# Polar metabolites in Lotus japonicus shoots grown with 25 mM NaCl from germination versus no salt

Lotus japonicus seedlings were grown on 25 mM NaCl from germination onwards, first on agar and then in soil, for 28 days in total. Controls received the same nutrient solution without salt. Whole shoots were sampled in the middle of the light period, and their polar extracts were profiled by GC-MS.

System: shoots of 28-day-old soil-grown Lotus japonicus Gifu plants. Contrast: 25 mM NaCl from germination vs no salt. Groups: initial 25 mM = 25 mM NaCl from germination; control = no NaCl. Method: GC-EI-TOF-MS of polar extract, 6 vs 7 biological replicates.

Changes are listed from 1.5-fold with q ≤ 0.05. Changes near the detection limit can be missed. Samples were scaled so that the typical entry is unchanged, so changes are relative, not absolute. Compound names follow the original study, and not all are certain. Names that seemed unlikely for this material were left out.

Of 57 compounds compared, 5 were higher and 6 lower in “initial 25 mM” than in “control”.

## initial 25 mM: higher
  Serine | 3×, 6/6 agree, q=1e-05
  Aspartic acid | 2.7×, 6/6 agree, q=5e-05
  4-O-Methyl-myo-inositol | 1.5×, 6/6 agree, q=3e-07
  Dehydroascorbic acid | 1.5×, 6/6 agree, q=0.04
  Threonine | 1.5×, 6/6 agree, q=0.0002

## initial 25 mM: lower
  Phosphate | 2.8×, 6/6 agree, q=4e-05
  Malonic acid | 2.8×, 6/6 agree, q=5e-05
  Malic acid | 2.7×, 6/6 agree, q=3e-05
  Fumaric acid | 2×, 6/6 agree, q=0.004
  Succinic acid | 1.8×, 6/6 agree, q=4e-05
  Shikimic acid | 1.7×, 5/5 agree, q=0.009

At this lowest dose, changes are fewer and smaller. Serine, aspartic acid and threonine rise, while phosphate, malonic acid and the TCA-cycle acids malate, fumarate and succinate fall.